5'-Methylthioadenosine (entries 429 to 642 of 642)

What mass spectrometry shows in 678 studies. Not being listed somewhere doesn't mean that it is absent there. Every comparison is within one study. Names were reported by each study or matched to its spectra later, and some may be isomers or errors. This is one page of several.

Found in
- pasture forage (microbial community) | 1 study
- forest soil (microbial community) | 1 study
- aerobic granular sludge (microbial community) | 1 study
- soil (microbial community with Glycine max) | 1 study
- cultured cells (microbial community) | 1 study
- enrichment culture (microbial community) | 1 study
- rhizosphere soil (microbial community with Solanum lycopersicum) | 1 study
- rhizosphere soil (microbial community with Solanum lycopersicum with Ralstonia solanacearum) | 1 study
- rhizosphere soil (microbial community with Zea mays) | 1 study
- rhizosphere soil (microbial community with Carthamus tinctorius) | 1 study
- agricultural soil (microbial community) | 1 study
- fermented vegetable (microbial community with Brassica napus with Allium chrysanthum) | 1 study
- supragingival dental plaque (microbial community with Homo sapiens) | 1 study
- lake water (microbial community) | 1 study
- hindgut (microbial community with Bombus terrestris) | 1 study
- rhizosphere soil (microbial community with Arachis hypogaea) | 1 study

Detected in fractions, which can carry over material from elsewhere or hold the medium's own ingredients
- cultured cells, culture medium (Enterococcus faecium) | 2 studies
- cultured cells, extracellular vesicles (Alicyclobacillus acidoterrestris) | 1 study
- cell suspension culture, soluble fraction (Arabidopsis thaliana) | 1 study
- cultured cells, culture medium (Aspergillus fumigatus) | 1 study
- cultured cells, extracellular vesicles (Bacillus subtilis) | 1 study
- cultured cells, culture medium (Bacillus subtilis) | 1 study
- cultured cells, culture medium (Bifidobacterium longum) | 1 study
- root apoplastic fluid, culture medium (Brassica rapa with Pseudomonas sp.) | 1 study
- root exudates (Brassica rapa) | 1 study
- duodenum, mucus (Camelus bactrianus) | 1 study
- jejunum, mucus (Camelus bactrianus) | 1 study
- ileum, mucus (Camelus bactrianus) | 1 study
- cultured cells, culture medium (Coscinodiscus radiatus) | 1 study
- cultured cells, culture medium (Coscinodiscus radiatus with Marinobacter sp. CS1) | 1 study
- cultured cells, culture medium (Coscinodiscus radiatus with Mameliella sp. CS4) | 1 study
- flower, culture medium (Dendrobium officinale) | 1 study
- leaf, nanovesicles (Eruca vesicaria subsp. sativa) | 1 study
- cultured cells, culture medium (Escherichia coli) | 1 study
- culture medium (Escherichia coli) | 1 study
- cell lysate, cell extract (Escherichia coli) | 1 study
- root, root exudates (Glycine max) | 1 study
- seawater, dissolved metabolites (Gorgonia ventalina) | 1 study
- PANC-1 cells, culture medium (Homo sapiens) | 1 study
- urine, extracellular vesicles (Homo sapiens) | 1 study
- Ect1/E6E7 cells, culture medium (Homo sapiens) | 1 study
- Ect1/E6E7 cells, culture medium (Homo sapiens with Gardnerella vaginalis) | 1 study
- Ect1/E6E7 cells, culture medium (Homo sapiens with Lactobacillus crispatus) | 1 study
- End1/E6E7 cells, culture medium (Homo sapiens) | 1 study
- End1/E6E7 cells, culture medium (Homo sapiens with Gardnerella vaginalis) | 1 study
- End1/E6E7 cells, culture medium (Homo sapiens with Lactobacillus crispatus) | 1 study
- VK2/E6E7 cells, culture medium (Homo sapiens) | 1 study
- VK2/E6E7 cells, culture medium (Homo sapiens with Gardnerella vaginalis) | 1 study
- VK2/E6E7 cells, culture medium (Homo sapiens with Lactobacillus crispatus) | 1 study
- glioblastoma stem cells, culture medium (Homo sapiens) | 1 study
- glioblastoma stem cells, culture medium (Homo sapiens with Rattus norvegicus) | 1 study
- adipocytes, culture medium (Homo sapiens) | 1 study
- gastric cancer organoids, culture medium (Homo sapiens) | 1 study
- Caco-2 cells, culture medium (Homo sapiens) | 1 study
- cultured cells, culture medium (Lacticaseibacillus rhamnosus) | 1 study
- cultured cells, culture medium (Limosilactobacillus fermentum) | 1 study
- cultured cells, culture medium (Microcystis aeruginosa) | 1 study
- MSIE cells, culture medium (Mus musculus) | 1 study
- root, root exudates (Musa acuminata) | 1 study
- cultured cells, culture medium (Myxococcus xanthus) | 1 study
- seawater, dissolved metabolites (Plexaura homomalla) | 1 study
- seawater, dissolved metabolites (Porites astreoides) | 1 study
- cultured cells, culture medium (Prochlorococcus marinus) | 1 study
- seawater, dissolved metabolites (Pseudodiploria strigosa) | 1 study
- hydroponic culture solution, root exudates (Pseudostellaria heterophylla) | 1 study
- hydroponic culture solution, root exudates (Pseudostellaria heterophylla with Peucedanum praeruptorum) | 1 study
- seawater, dissolved metabolites (Ramicrusta textilis) | 1 study
- brain organoids, culture medium (Rattus norvegicus) | 1 study
- cultured cells, culture medium (Rhizopus microsporus) | 1 study
- cultured cells, culture medium (Ruegeria pomeroyi) | 1 study
- cultured cells, culture medium (Saccharomyces cerevisiae) | 1 study
- seawater, dissolved metabolites (Siderastrea siderea) | 1 study
- cultured cells, culture medium (Staphylococcus epidermidis) | 1 study
- cultured cells, culture medium (Staphylococcus saprophyticus) | 1 study
- cultured cells, culture medium (Synechococcus elongatus) | 1 study
- gut microbiome culture, culture medium (microbial community) | 1 study
- coral reef seawater, dissolved fraction (microbial community) | 1 study
- seawater, dissolved fraction (microbial community) | 1 study
- seawater, dissolved metabolites (microbial community) | 1 study

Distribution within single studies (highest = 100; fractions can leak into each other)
- Vitex negundo: flower 100, stem 61, leaf 30

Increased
- Newcastle disease virus infection (MOI 3, 24 h) vs mock [human A549 lung carcinoma cells]: 1.9× (n=5)
- Jiawei Shoutai pill vs water, both in mifepristone-induced implantation dysfunction [blood plasma of pregnant Sprague-Dawley rats with mifepristone-induced embryo implantation dysfunction]: 2.1× (n=6)
- transplant recipients without GvHD (day 90) vs healthy sibling donors [EDTA blood plasma of adults]: 1.5× (n=31)
- transplant recipients at acute GvHD onset vs healthy sibling donors [EDTA blood plasma of adults]: 1.9× (n=12)
- carbapenem-susceptible K. pneumoniae sepsis vs culture-negative sepsis [serum of adult sepsis patients]: 2.6× (n=15)
- fatal vs asymptomatic COVID-19 [serum of adult COVID-19 patients without major comorbidities]: 2.3× (n=16)
- liver cirrhosis vs healthy [human blood serum]: 1.7× (n=26)
- acoziborole vs untreated, wild-type cells [cultured bloodstream-form Trypanosoma brucei Lister 427 cells]: 4.5× (n=4)
- 10 µM niclosamide vs DMSO vehicle, both SARS-CoV-2-infected (24 h) [human Calu-3 lung adenocarcinoma cells]: 7.1× (n=4)
- Charles River (hyperparasitemia-susceptible) vs Jackson (resistant) vendor mice [cecal content of 7-week-old female C57BL/6 mice]: quantified only in Charles River (n=6)
- Envigo (hyperparasitemia-susceptible) vs Jackson (resistant) vendor mice [cecal content of 7-week-old female C57BL/6 mice]: quantified only in Envigo (n=6)
- right-sided tubular adenocarcinoma vs normal right colon [right colon tissue from colorectal cancer patients]: 2.3× (n=10)
- saline-alkali stress (pH 8.5, 0.5% NaCl) vs normal medium [colonies of Bacillus siamensis BT-9-1 grown on YM agar]: 4.4× (n=3)
- ASN2 deletion vs wild type, both 3 h in DMEM [Candida glabrata cells incubated in DMEM]: 2.4× (n=6)
- Scytosiphon lomentaria polysaccharides vs untreated [Vibrio harveyi cells]: 4× (n=6)
- nitrogen stress vs nutrient replete [cultured cells of the haptophyte Prymnesium (Chrysochromulina) polylepis CCMP1757]: 2.5× (n=3)
- pooled human serum vs RPMI medium (2 h) [cells of the clinical Escherichia coli isolate B36]: 3.1× (n=6)
- pooled human serum vs RPMI medium (2 h) [cells of the clinical Escherichia coli isolate MS14387]: 3.2× (n=6)
- pooled human serum (2 h) vs RPMI 1640 medium, strain AJ218 [cells of Klebsiella pneumoniae clinical isolate AJ218]: 2.1× (n=6)
- pooled human serum (2 h) vs RPMI 1640 medium, strain KPC2 [cells of Klebsiella pneumoniae clinical isolate KPC2]: 3.4× (n=6)
- manganese stress vs untreated [Streptococcus pneumoniae D39 cells grown in chemically defined medium]: 1.5× (n=6)
- spxB mutant vs wild type [Streptococcus pneumoniae D39 cells grown in chemically defined medium]: 1.5× (n=6)
- lctO mutant vs wild type [Streptococcus pneumoniae D39 cells grown in chemically defined medium]: 3.5× (n=6)
- spxB lctO double mutant vs wild type [Streptococcus pneumoniae D39 cells grown in chemically defined medium]: 1.8× (n=6)
- stationary phase (1 d) vs exponential phase, on glucose [Escherichia coli K-12 cells grown in shake flasks]: 4.5× (n=3)
- stationary phase (3 d) vs exponential phase, on glucose [Escherichia coli K-12 cells grown in shake flasks]: 2.4× (n=3)
- tylosin-selected macrolide-resistant strain vs sensitive parent strain [Streptococcus suis ATCC 700794 cells grown in Todd-Hewitt broth to exponential phase]: 1.8× (n=6)
- Marinobacter sp. CS1 filtrate vs control medium, young cells [culture medium of the diatom Coscinodiscus radiatus RCC 7277 (extracellular metabolites)]: 1.7× (n=5)
- Mameliella sp. CS4 filtrate vs control medium, young cells [culture medium of the diatom Coscinodiscus radiatus RCC 7277 (extracellular metabolites)]: 1.8× (n=5)
- UV-B for 0.5 h vs control light at 0.5 h [Mesotaenium endlicherianum SAG 12.97 cells grown on solid medium]: 1.8× (n=3)
- UV-B for 1 h vs control light at 1 h [Mesotaenium endlicherianum SAG 12.97 cells grown on solid medium]: 2.7× (n=3)
- UV-B for 2 h vs control light at 2 h [Mesotaenium endlicherianum SAG 12.97 cells grown on solid medium]: 2.5× (n=3)
- UV-B for 3 h vs control light at 3 h [Mesotaenium endlicherianum SAG 12.97 cells grown on solid medium]: 2.4× (n=3); this study has 3 more such comparisons
- algU mutant vs wild type, both under 400 mM NaCl hyperosmotic stress [Pseudomonas protegens cells grown in NB medium with 400 mM NaCl to early log phase]: 3.2× (n=6)
- cefaclor exposure vs no antibiotic [feces of male C57BL/6J mice]: 1.9× (n=10)
- antibiotic treatment vs untreated [feces of female C57BL/6J mice]: 8.1× (n=8)
- Wusu vs Shihezi origin [flowers of Salix songarica]: 13× (n=3)
- white vs full red stage, FaCMT3 mutant fruit [fruit of cultivated strawberry (Fragaria x ananassa 'Benihoppe')]: 5.9× (n=6)
- black rice varieties vs red rice varieties [mature unmilled grains of Asian rice (Oryza sativa) varieties]: 1.6× (n=24)
- hd4 mutant vs wild type [dehusked grain of Hassawi red rice (Oryza sativa)]: 1.6× (n=3)
- noon (12:00) vs night (2:00) sampling [planktonic microbiome from Lake Taihu surface water collected on 0.7 µm glass-fibre filters]: 2.5× (n=4)
- noon (12:00) vs night (2:00) sampling [phytoplankton from Lake Taihu surface water collected with a 20 µm net]: 1.9× (n=4)
- P. syringae DC3000 vs mock (72 h), med16 mutant [leaves of 5-week-old Arabidopsis thaliana plants (Col-0 background)]: 1.8× (n=4)
- P. syringae DC3000 vs mock (72 h), cdk8 mutant [leaves of 5-week-old Arabidopsis thaliana plants (Col-0 background)]: 2.5× (n=4)
- med16 mutant vs wild type, both 72 h after P. syringae infection [leaves of 5-week-old Arabidopsis thaliana plants (Col-0 background)]: 1.7× (n=4)
- cdk8 mutant vs wild type, both 72 h after P. syringae infection [leaves of 5-week-old Arabidopsis thaliana plants (Col-0 background)]: 2× (n=4)
- heat stress (39 °C, 10 h/day, 7 days) vs normal temperature, both with saline gavage [liver of 8-week-old Kunming mice]: 3.3× (n=3)
- complete medium vs medium lacking all essential amino acids (6 h) [primary mammary epithelial cells of dairy cows expanded in culture]: 18× (n=6)
- 2 mM butyrate (2 days) vs untreated [immortalized mouse small intestinal epithelial (MSIE) cells]: 2.8× (n=4)
- CcPmk1 deletion vs wild type [mycelium of Cytospora chrysosperma strain CFCC 89981 grown 2 days in potato dextrose broth with sterilized poplar branches]: 3.3× (n=5)
- M1 polarization with LPS ± IFN-γ (12 h) vs unpolarized [thioglycolate-elicited peritoneal macrophages of mice, adherence-purified in culture]: 2.9× (n=6)
- M1 polarization with LPS ± IFN-γ (12 h) vs unpolarized, both after GABA [thioglycolate-elicited peritoneal macrophages of mice, adherence-purified in culture]: 3.4× (n=6)
- Hi-MYC vs wild type, both on control diet [dorsolateral prostate lobes of 24-week-old FVB mice]: 1.5× (n=6)
- Hi-MYC vs wild type, both on high-fat diet [dorsolateral prostate lobes of 24-week-old FVB mice]: 1.8× (n=6)
- LPS (100 ng/ml, 24 h) vs untreated [polar metabolite extracts of mouse RAW 264.7 macrophage cells]: 4.8× (n=3)
- Ralstonia solanacearum inoculated vs uninoculated, both at 35 °C [rhizosphere soil of tomato (Solanum lycopersicum) plants]: 1.9× (n=6)
- tobacco–safflower rotation at Longpan vs soybean–safflower rotation at Chenghai [rhizosphere soil of flowering safflower (Carthamus tinctorius) in field plots in Yunnan]: 4.2× (n=6)
- apple orchard intercropping at Lijiang vs soybean–safflower rotation at Chenghai [rhizosphere soil of flowering safflower (Carthamus tinctorius) in field plots in Yunnan]: 4.4× (n=6)
- Prunus mume rootstock vs Prunus persica rootstock [root graft interface of Prunus mume 'Longyan' grafted plants]: 5.1× (n=6)
- cv. Zhaodong vs cv. Blue Moon, September (20 °C soil) [roots of field-grown Medicago sativa (alfalfa) on saline-alkali soil]: 1.5× (n=4)
- 45 vs 30 days after anthesis, vegetable cultivar TongCanXian No.7 [developing seeds of Vicia faba]: 3.6× (n=6)
- vegetable cultivar TongCanXian No.7 vs grain cultivar QiDou No.2, both at 45 days after anthesis [developing seeds of Vicia faba]: 2.9× (n=6)
- cultivar Emerald Tassels vs Coral Fountain [mature grains of Amaranthus caudatus]: 1.5× (n=3)
- acute wound edge day 7 vs unwounded skin [skin biopsies from the lower leg of older human adults]: 2.2× (n=13)
- chronic venous ulcer edge vs unwounded skin [skin biopsies from the lower leg of older human adults]: 1.7× (n=9)
- beinaglutide vs vehicle (7 weeks), both on a high-fat diet [abdominal subcutaneous adipose tissue of C57BL/6J mice]: 4.1× (n=6)

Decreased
- balloon-injury atherosclerosis vs sham operation [abdominal aorta of New Zealand white rabbits]: 1.7× (n=6)
- 10 mM lactic acid vs control medium (12 days) [human T cells expanded in culture from peripheral blood mononuclear cells after anti-CD3/CD28 activation]: 3.4× (n=4)
- Fusarium graminearum co-culture 24 h vs 0 h [anthers of Triticum aestivum plants at flowering]: 3.7× (n=3)
- stationary phase vs exponential phase, axenic amastigotes [axenic amastigotes of Leishmania lainsoni EGFP clone]: 2.2× (n=4)
- potassium antimonyl tartrate (48 h) vs untreated exponential phase, axenic amastigotes [axenic amastigotes of Leishmania lainsoni EGFP clone]: 2.7× (n=4)
- DFMO vs untreated [mouse B16 melanoma cells]: 1.8× (n=7)
- preterm vs term delivery, both without PCOS [mid-trimester blood plasma of pregnant women]: 1.6× (n=41)
- acoziborole-resistant vs wild type, both with acoziborole [cultured bloodstream-form Trypanosoma brucei Lister 427 cells]: 3.2× (n=4)
- maturation stage (about 175-180 days) vs expansion stage (115 days) [bulbils of field-grown Tiegun yam (Dioscorea polystachya)]: 1.7× (n=6)
- broth after Fusobacterium mortiferum growth vs uninoculated broth [brain heart infusion broth culture medium of Fusobacterium mortiferum ATCC 25557]: 24× (n=4)
- 6400 µmol/L uric acid (48 h) vs plain MRS medium [conditioned MRS culture medium of Limosilactobacillus fermentum strain M5e grown anaerobically]: 2.8× (n=3)
- uric acid (6400 µmol/L, 48 h) vs MRS medium alone [conditioned MRS medium of Lacticaseibacillus rhamnosus M2b cultures]: 9× (n=6)
- 15 ppt vs 1 ppt salinity, both with 100 µg/L norfloxacin [cells of the halotolerant microalga Chlorella sp. AMC-2 grown in synthetic aquaculture wastewater with 100 µg/L norfloxacin]: 1.9× (n=3)
- nitrogen stress vs nutrient replete [cultured cells of the raphidophyte Heterosigma akashiwo CCMP2393]: 2.4× (n=3)
- strain KPC2 vs strain AJ218, both in RPMI 1640 medium [cells of Klebsiella pneumoniae clinical isolate KPC2 vs cells of Klebsiella pneumoniae clinical isolate AJ218]: 2.2× (n=6)
- cobalamin limitation vs cobalamin replete, both under saturating light [cultures of the diatom Thalassiosira pseudonana CCMP1335]: 3.6× (n=3)
- E. coli-conditioned vs fresh DMEM/F12 medium [DMEM/F12 culture medium]: 8.1× (n=5)
- live G. vaginalis (24 h) vs untreated [culture supernatant of human Ect1/E6E7 ectocervical epithelial cells]: 3.8× (n=3)
- live L. crispatus (24 h) vs untreated [culture supernatant of human Ect1/E6E7 ectocervical epithelial cells]: 1.6× (n=3)
- live G. vaginalis (24 h) vs untreated [culture supernatant of human End1/E6E7 endocervical epithelial cells]: 3.9× (n=3)
- podophyllotoxin vs control [colonic feces of Sprague-Dawley rats]: 26× (n=7)
- DSS-induced colitis vs untreated control [feces of adult C57BL/6J mice]: 1.7× (n=8)
- high-fat diet vs control diet [feces of mice]: 6.3× (n=3)
- wild vs captive red deer [feces of Gansu red deer (Cervus elaphus kansuensis)]: 2.7× (n=6)
- fermentation day 5 vs day 0 [Huang Suan fermented vegetable made from young rapeseed pods and Allium chrysanthum]: 5.4× (n=3)
- fermentation day 10 vs day 0 [Huang Suan fermented vegetable made from young rapeseed pods and Allium chrysanthum]: 11× (n=3)
- fermentation day 15 vs day 0 [Huang Suan fermented vegetable made from young rapeseed pods and Allium chrysanthum]: 19× (n=3)
- fermentation day 20 vs day 0 [Huang Suan fermented vegetable made from young rapeseed pods and Allium chrysanthum]: 17× (n=3)
- high sugar diet (7 days) vs control diet, both refed with glucose [heads of adult male Drosophila melanogaster (w1118CS)]: 2.7× (n=5)
- loquat honey vs loquat nectar [mature loquat (Eriobotrya japonica) honey made by honey bees vs floral nectar of loquat (Eriobotrya japonica)]: 1.9× (n=3)
- CHML knockout vs parental [human Huh7 hepatocellular carcinoma cells]: 2.2× (n=6)
- unilateral ischemia-reperfusion vs sham surgery (day 10) [kidney of adult male C57BL/6 mice]: 2.2× (n=4)
- esca scorched leaves vs healthy vines [leaves of field-grown Vitis vinifera 'Malvasia Fina' vines]: 3× (n=6)
- esca scorched vs chlorotic leaves [leaves of field-grown Vitis vinifera 'Malvasia Fina' vines]: 3.8× (n=6)
- flowering vs vegetative stage (leaf) [leaves of Peucedanum praeruptorum plants]: 9.3× (n=3)
- fruiting vs vegetative stage (leaf) [leaves of Peucedanum praeruptorum plants]: 8.5× (n=3)
- tetracycline vs saline [liver of male ICR mice]: 1.6× (n=7)
- high-fat diet vs standard diet, NQO1 transgenic [liver of adult male C57BL/6J mice]: 2.3× (n=5)
- postnatal day 56 vs postnatal day 21, vehicle-treated [liver of C57BL/6 mice]: 1.6× (n=6)
- yogurt (fermented) vs non-fermented milk [lyophilized dairy products made from cow's milk]: quantified only in milk (n=5)
- 6 months vs 0 months of storage at 2 °C, cultivar Yanlong [kernels of Chinese chestnut (Castanea mollissima) nuts stored at 2 °C]: 5.9× (n=3)
- 6 months vs 0 months of storage at 2 °C, cultivar Yanshanzaofeng [kernels of Chinese chestnut (Castanea mollissima) nuts stored at 2 °C]: 11× (n=3)
- browning-resistant Yanshanzaofeng vs browning-susceptible Yanlong, after 6 months at 2 °C [kernels of Chinese chestnut (Castanea mollissima) nuts stored at 2 °C]: 2.2× (n=3)
- stationary phase vs exponential phase, promastigotes [promastigotes of Leishmania lainsoni EGFP clone]: 2.9× (n=4)
- potassium antimonyl tartrate (48 h) vs untreated exponential phase, promastigotes [promastigotes of Leishmania lainsoni EGFP clone]: 2.8× (n=3)
- LPS (1 µg/ml, 24 h) vs vehicle [mouse RAW 264.7 macrophage cells]: 1.7× (n=7)
- fourth vs first sampling (60 days later), tea intercropping [roots of Paeonia lactiflora (white peony) plants]: 2.4× (n=3)
- 28 vs 14 days after flowering, cultivar 9311 [developing grains of field-grown Oryza sativa]: 7× (n=4)
- 28 vs 14 days after flowering, cultivar Nipponbare [developing grains of field-grown Oryza sativa]: 3.2× (n=4)
- 42 vs 28 days after flowering, cultivar Nipponbare [developing grains of field-grown Oryza sativa]: 2.6× (n=4)
- 28 vs 14 days after flowering, cultivar Nongken 58 [developing grains of field-grown Oryza sativa]: 3.4× (n=4)
- 28 vs 14 days after flowering, cultivar Qingfengai [developing grains of field-grown Oryza sativa]: 3.3× (n=4)
- Lactobacillus crispatus transwell co-culture (48 h) vs no bacteria [human SiHa cervical cancer cells]: 2.6× (n=8)
- flowering vs vegetative stage (stem) [stems of Peucedanum praeruptorum plants]: 5.6× (n=3)
- fruiting vs vegetative stage (stem) [stems of Peucedanum praeruptorum plants]: 6× (n=3)
- 40 d storage at 12 °C vs at harvest [taproots of greenhouse-grown sugarbeet (Beta vulgaris) plants]: 2.1× (n=6)
- 120 d storage at 12 °C vs at harvest [taproots of greenhouse-grown sugarbeet (Beta vulgaris) plants]: 1.7× (n=6)
- live G. vaginalis vs untreated [culture supernatant of human THP-1 monocytic cells]: quantified only in THP-1 untreated (n=3)
- chronic kidney disease vs healthy [human urine]: 2.2× (n=9)
- 2 months old vs newborn [uterus of female Jining Gray goats]: 1.8× (n=5)
- live G. vaginalis (24 h) vs untreated [culture supernatant of human VK2/E6E7 vaginal epithelial cells]: 2.6× (n=3)

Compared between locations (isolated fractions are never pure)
- colonic vs duodenal contents, control mice [Mus musculus]: 6.2× lower (n=6)
- flower vs leaf [Vitex negundo]: 3.1× higher (n=3)
- tumour core vs adjacent non-tumour mucosa [Homo sapiens]: 3.1× higher (n=20)
- tumour edge vs adjacent non-tumour mucosa [Homo sapiens]: 2.6× higher (n=20)
- root vs leaf, vegetative stage [Peucedanum praeruptorum]: 5.6× lower (n=3)
- stem vs leaf [Vitex negundo]: 2× higher (n=3)
- stem vs leaf, vegetative stage [Peucedanum praeruptorum]: 2.6× lower (n=3)